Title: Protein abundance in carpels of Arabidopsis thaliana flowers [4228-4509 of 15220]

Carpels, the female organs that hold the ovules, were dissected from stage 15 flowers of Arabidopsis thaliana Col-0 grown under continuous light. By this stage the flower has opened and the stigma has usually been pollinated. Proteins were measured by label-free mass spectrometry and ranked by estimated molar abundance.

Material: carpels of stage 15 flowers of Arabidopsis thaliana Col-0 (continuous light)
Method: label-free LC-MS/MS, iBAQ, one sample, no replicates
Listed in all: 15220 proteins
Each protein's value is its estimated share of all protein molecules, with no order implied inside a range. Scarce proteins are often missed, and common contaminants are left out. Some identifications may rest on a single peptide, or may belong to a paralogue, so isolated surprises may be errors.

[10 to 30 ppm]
4CLL9 (4-coumarate--CoA ligase-like 9); AAE15 (Long-chain-fatty-acid--[acyl-carrier-protein] ligase AEE15, chloroplastic); ABC1K8 (Protein ACTIVITY OF BC1 COMPLEX KINASE 8, chloroplastic); ABCC2 (ABC transporter C family member 2); ACD22.3 (Alpha-crystallin domain-containing protein 22.3); ACH2 (Acyl-CoA hydrolase 2); ACX1.2 (Putative peroxisomal acyl-coenzyme A oxidase 1.2); ADT1 (Arogenate dehydratase/prephenate dehydratase 1, chloroplastic); AGL8 (Agamous-like MADS-box protein AGL8); AGO2 (Protein argonaute 2); ALG9 (Alpha-1,2-mannosyltransferase ALG9); ALT3 (Acyl-acyl carrier protein thioesterase ATL3, chloroplastic); APY1 (Apyrase 1); ARID4 (AT-rich interactive domain-containing protein 4); ARL8B (ADP-ribosylation factor-like protein 8b); ARO2; ASK1 (Shaggy-related protein kinase alpha); At1g01630 (Putative polyphosphoinositide binding protein); At1g05320 (Uncharacterized protein At1g05320); At1g05835 (Uncharacterized protein At1g05835); At1g08580 ((thale cress) hypothetical protein); At1g09290 (Uncharacterized protein At1g09290); At1g16520 ((thale cress) hypothetical protein); At1g20970 (Calponin-like domain protein).
At1g21350 (At1g21350); At1g23935 (Apoptosis inhibitory protein); At1g26300 (BSD domain-containing protein); At1g28580 (GDSL esterase/lipase At1g28580); At1g30300 ((thale cress) hypothetical protein); At1g36730 (Probable eukaryotic translation initiation factor 5-1); At1g51410 (NAD-dependent epimerase/dehydratase domain-containing protein); AT1G58220; At1g60620 (DNA-directed RNA polymerases I and III subunit RPAC1); At1g64390 (Endoglucanase 6); At1g64710 (Alcohol dehydrogenase-like 4); At1g65030 (At1g65030); At1g72340 (Translation initiation factor eIF2B subunit alpha); At1g77060 (Carboxyvinyl-carboxyphosphonate phosphorylmutase, chloroplastic); At1g77840 (Probable eukaryotic translation initiation factor 5-2); At1g80030 (AT1G80030 protein); AT1G80620; At2g01410 (NHL domain-containing protein); At2g02160 (Zinc finger CCCH domain-containing protein 17); At2g03505 (At2g03505); At2g18990 (Thioredoxin domain-containing protein 9 homolog); At2g21465 (Defensin-like protein 291); At2g31710 (Vacuolar ATPase assembly integral membrane protein VMA21 homolog); At2g37050 (Putative receptor-like protein kinase).
AT2G45730; At3g01560 (Proline-rich receptor-like kinase, putative (DUF1421)); At3g03340 (Uncharacterized protein At3g03340); At3g04500 ((thale cress) hypothetical protein); At3g05100 (Methyltransferase type 12 domain-containing protein); At3g07140 (GPI transamidase component Gpi16 subunit family protein); At3g09930 (GDSL esterase/lipase At3g09930); At3g12760 (Defective in cullin neddylation protein); At3g14220 (GDSL esterase/lipase At3g14220); At3g18270 (Dipeptide epimerase); At3g19950 (E3 ubiquitin-protein ligase RING1-like); At3g19990 (Uncharacterized protein At3g19990); At3g20100 (Uncharacterized protein); At3g20920 (Translocation protein SEC62); At3g23450 (Uncharacterized protein At3g23450); At3g24040 (Glycosyltransferase); At3g29185 (Uncharacterized protein At3g29185); At3g44150 (Expp1 protein); At3g45740 (Hydrolase family protein / HAD-superfamily protein); At3g48380 (Probable Ufm1-specific protease); At3g49601 (Pre-mRNA-splicing factor); At3g51250 (Senescence/dehydration-associated protein At3g51250); At3g52640/At3g52650 (Nicastrin); At3g55020 (Ypt/Rab-GAP domain of gyp1p superfamily protein).
At3g59980 ((thale cress) hypothetical protein); At3g60510 (3-hydroxyisobutyryl-CoA hydrolase-like protein 1, mitochondrial); At3g61490 (Pectin lyase-like superfamily protein); At3g62710 (Uncharacterized protein); At4g01290 (Uncharacterized protein At4g01290); At4g03200 (Uncharacterized protein At4g03200); At4g08320 (TPR8); At4g14100 (Uncharacterized protein At4g14100); At4g19880 (Uncharacterized protein At4g19880); At4g26790 (GDSL esterase/lipase At4g26790); At4g28480 (DNAJ heat shock family protein); At4g34920 (Phosphatidylinositol-specific phospholipase C X domain-containing protein); At4g35165 (Egg cell-secreted-like protein (DUF1278)); AT4G39040; At4g39820 (Uncharacterized protein At4g39820); At5g02940 (Putative ion channel POLLUX-like 1); AT5G06260; At5g06830 (CDK5RAP3 protein homolog); At5g14790 (TOG domain-containing protein); AT5G16280; At5g18500 (Probable receptor-like protein kinase At5g18500); At5g18550 (Zinc finger CCCH domain-containing protein 58); At5g19150 (ATP-dependent (S)-NAD(P)H-hydrate dehydratase); At5g22200 (Late embryogenesis abundant (LEA) hydroxyproline-rich glycoprotein family).
At5g27330 ((thale cress) hypothetical protein); At5g30495 (Fcf2 pre-rRNA processing protein); AT5G42090; At5g42720 (Beta-1,3-glucanase-like protein); At5g46580 (Pentatricopeptide repeat-containing protein At5g46580, chloroplastic); At5g51010 (Rubredoxin-like superfamily protein); At5g51880 (Fe2OG dioxygenase domain-containing protein); At5g52420 (DUF7733 domain-containing protein); At5g53650 (Transmembrane protein); AT5G56020; AT5G58740; At5g62340 ((thale cress) hypothetical protein); At5g63180 (Probable pectate lyase 22); At5g64430 (At5g64430); At5g65840 (Thioredoxin superfamily protein); At5g65950 (Uncharacterized protein At5g65950); ATG7 (Ubiquitin-like modifier-activating enzyme atg7); ATS3B (Embryo-specific protein ATS3B); BAK1 (BRASSINOSTEROID INSENSITIVE 1-associated receptor kinase 1); BCHC2 (BEACH domain-containing protein C2); BGLU25 (Probable inactive beta-glucosidase 25); BGLU31 (Beta-glucosidase 31); BRM (ATP-dependent helicase BRM); CALS12 (Callose synthase 12).
CAR11 (Protein C2-DOMAIN ABA-RELATED 11); CBSCBSPB4; CESA3 (Cellulose synthase A catalytic subunit 3 [UDP-forming]); CID11 (Polyadenylate-binding protein-interacting protein 11); CID3 (Polyadenylate-binding protein-interacting protein 3); CK1 (Probable choline kinase 1); CKS1 (Cyclin-dependent kinases regulatory subunit 1); COB (Protein COBRA); COG1 (Conserved oligomeric Golgi complex subunit 1); COQ3 (Ubiquinone biosynthesis O-methyltransferase, mitochondrial); CPK10 (Calcium-dependent protein kinase 10); CSU2 (Protein COP1 SUPPRESSOR 2); CXE4 (Probable carboxylesterase 4, mitochondrial); CYP23 (Peptidyl-prolyl cis-trans isomerase CYP23); CYP37 (Peptidyl-prolyl cis-trans isomerase CYP37, chloroplastic); CYP59 (Peptidyl-prolyl cis-trans isomerase CYP59); CYTC-2 (Cytochrome c-2); DCAF1 (DDB1- and CUL4-associated factor homolog 1); DD11 (Protein DOWN-REGULATED IN DIF1 11); DDB1B (DNA damage-binding protein 1b); DGK5 (Diacylglycerol kinase 5); DHNAT1 (1,4-dihydroxy-2-naphthoyl-CoA thioesterase 1); DOF2.4 (Dof zinc finger protein DOF2.4); EIF4B1 (Eukaryotic translation initiation factor 4B1).
EMB1187 (Probable ethanolamine kinase); EMB2761 (Threonine--tRNA ligase, chloroplastic/mitochondrial 2); EML1 (Protein EMSY-LIKE 1); EOL1 (Protein ENHANCER OF LHP1 1); ERDJ2B (DnaJ protein ERDJ2B); ERF1-1 (Eukaryotic peptide chain release factor subunit 1-1); ESP1; FKBP13 (Peptidyl-prolyl cis-trans isomerase FKBP13, chloroplastic); FLA15 (Fasciclin-like arabinogalactan protein 15); GAE6 (UDP-glucuronate 4-epimerase 6); GALAK (Galacturonokinase); GAT1 (Thioredoxin M3, chloroplastic); GAUT7 (Probable galacturonosyltransferase 7); GC5 (Golgin candidate 5); GCP2 (Gamma-tubulin complex component 2); GLN1-5 (Glutamine synthetase cytosolic isozyme 1-5); GNL1 (ARF guanine-nucleotide exchange factor GNL1); GNTI (Alpha-1,3-mannosyl-glycoprotein 2-beta-N-acetylglucosaminyltransferase); GPA1 (Guanine nucleotide-binding protein alpha-1 subunit); GRF12 (14-3-3-like protein GF14 iota); GSTL2 (Glutathione S-transferase L2, chloroplastic); GSTU26 (Glutathione S-transferase U26); HCC1 (Protein SCO1 homolog 1, mitochondrial); HIPL1 (HIPL1 protein).
HISN3 (1-(5-phosphoribosyl)-5-[(5-phosphoribosylamino)methylideneamino] imidazole-4-carboxamide isomerase HISN3, chloroplastic); HISN7 (Bifunctional phosphatase IMPL2, chloroplastic); HO3 (Heme oxygenase 3, chloroplastic); HOS1 (E3 ubiquitin-protein ligase HOS1); HPCA1 (Leucine-rich repeat receptor protein kinase HPCA1); HY5 (Transcription factor HY5); IQD32 (Protein IQ-DOMAIN 32); KAI2 (Probable esterase KAI2); KIN14J (Kinesin-like protein KIN-14J); KIN14M (Kinesin-like protein KIN-14M); KINB2 (SNF1-related protein kinase regulatory subunit beta-2); KUA1 (Transcription factor KUA1); LARP1A (La-related protein 1A); LARP1C (La-related protein 1C); LARP6A (La-related protein 6A); LCMT1 (Leucine carboxyl methyltransferase 1 homolog); LIL3.1 (Light-harvesting complex-like protein 3 isotype 1, chloroplastic); LIP2 (Octanoyltransferase LIP2, mitochondrial); LPAT5 (Probable 1-acyl-sn-glycerol-3-phosphate acyltransferase 5); LPR1 (Multicopper oxidase LPR1); LRR-RLK (Probable leucine-rich repeat receptor-like serine/threonine-protein kinase At3g14840); LTPG13 (Non-specific lipid transfer protein GPI-anchored 13); MAP65-7 (65-kDa microtubule-associated protein 7); MCTP6 (Multiple C2 domain and transmembrane region protein 6).
MED32 (Mediator of RNA polymerase II transcription subunit 32); MKK3 (Mitogen-activated protein kinase kinase 3); MKK5 (Mitogen-activated protein kinase kinase 5); MPK8 (Mitogen-activated protein kinase 8); MTACP1 (Acyl carrier protein 1, mitochondrial); MTR4 (DExH-box ATP-dependent RNA helicase DExH9); NAA20 (N-terminal acetyltransferase B complex catalytic subunit NAA20); NAA25 (N-terminal acetyltransferase B complex auxiliary subunit NAA25); NAP1 (Protein NAP1); NCA1 (Protein NCA1); NEDD1 (Protein NEDD1); NFYB2 (Nuclear transcription factor Y subunit B-2); NFYC2 (Nuclear transcription factor Y subunit C-2); NQR (NADPH:quinone oxidoreductase); NRPB7 (DNA-directed RNA polymerase II subunit 7); NRPD3B (DNA-directed RNA polymerases IV and V subunit 3B); NRPE1 (DNA-directed RNA polymerase V subunit 1); NUDT7 (Nudix hydrolase 7); NUP1 (Nuclear pore complex protein NUP1); NUP160 (Nuclear pore complex protein NUP160); NUP43 (Nuclear pore complex protein NUP43); OHP2 (Light-harvesting complex-like protein OHP2, chloroplastic); ORLIKE (Protein ORANGE-LIKE, chloroplastic); OSCA1.8 (Hyperosmolality-gated Ca2+ permeable channel 1.8).
P4H10 (Probable prolyl 4-hydroxylase 10); PAGR (Protein PECTIC ARABINOGALACTAN SYNTHESIS-RELATED); PAL2 (Phenylalanine ammonia-lyase 2); PCN (WD repeat-containing protein PCN); PDV2 (Plastid division protein PDV2); PEX5 (Peroxisome biogenesis protein 5); PGRL1A (PGR5-like protein 1A, chloroplastic); PHF1 (SEC12-like protein 1); PLP3B (Thioredoxin domain-containing protein PLP3B); PLR3 (Probable pinoresinol-lariciresinol reductase 3); PME25 (Probable pectinesterase/pectinesterase inhibitor 25); PME49 (Probable pectinesterase 49); PMP; PP16-2 (16 kDa phloem protein 2); PRFB1 (Peptide chain release factor PrfB1, chloroplastic); PRP40A (Pre-mRNA-processing protein 40A); PTAC2 (Pentatricopeptide repeat-containing protein At1g74850, chloroplastic); PTST (Protein PTST homolog 3, chloroplastic); PUX3 (Plant UBX domain-containing protein 3); QSOX2 (Sulfhydryl oxidase 2); RABE1A (Ras-related protein RABE1a); RCF3 (RNA-binding KH domain-containing protein RCF3); REC1 (Protein REDUCED CHLOROPLAST COVERAGE 1); RECA (DNA repair protein recA homolog 1, chloroplastic).
RER1B (Protein RER1B); RH28 (DEAD-box ATP-dependent RNA helicase 28); RH29 (Putative DEAD-box ATP-dependent RNA helicase 29); RH42 (DEAD-box ATP-dependent RNA helicase 42); RLPH2 (Tyrosine-protein phosphatase RLPH2); RPL35AC (Large ribosomal subunit protein eL33y); rpoC1 (DNA-directed RNA polymerase subunit beta'); RPS5B (Small ribosomal subunit protein uS7y); RPT4B (26S proteasome regulatory subunit S10B homolog B); SAE2 (SUMO-activating enzyme subunit 2); SAT3 (Serine acetyltransferase 3, mitochondrial); SBT4.15 (Subtilisin-like protease SBT4.15); SCAMP3 (Secretory carrier-associated membrane protein 3); SCI1 (Style cell-cycle inhibitor 1); SCPL46 (Serine carboxypeptidase-like 46); SCPL8 (Serine carboxypeptidase-like 8); SDR2b (Short-chain dehydrogenase/reductase 2b); SOUL-1; SPP (Stromal processing peptidase, chloroplastic); SPPL3 (Signal peptide peptidase-like 3); STY8 (Serine/threonine-protein kinase STY8); SURF1 (Surfeit locus protein 1); TAAC (Thylakoid ADP,ATP carrier protein, chloroplastic); TATB (Sec-independent protein translocase protein TATB, chloroplastic).
TIC62 (Protein TIC 62, chloroplastic); TOM20-3 (Mitochondrial import receptor subunit TOM20-3); TOZ (Protein TORMOZ EMBRYO DEFECTIVE); TPR1 (Topless-related protein 1); TPS18 (Terpenoid synthase 18); TPS5 (Alpha,alpha-trehalose-phosphate synthase [UDP-forming] 5); TRN2 (Protein TORNADO 2); TRS120 (Trafficking protein particle complex II-specific subunit 120 homolog); TYRDC (Tyrosine decarboxylase 2); UBC3 (Ubiquitin-conjugating enzyme E2 3); UKL1 (Uridine/cytidine kinase UKL1, chloroplastic); UXS5 (UDP-glucuronic acid decarboxylase 5); VAC14 (Protein VAC14 homolog); VIP2 (Inositol hexakisphosphate and diphosphoinositol-pentakisphosphate kinase VIP2); VPS52 (Vacuolar protein sorting-associated protein 52 A); WLIM2B (LIM domain-containing protein WLIM2b); XPT (Xylulose 5-phosphate/phosphate translocator, chloroplastic); ZOP1 (Zinc finger protein ZOP1).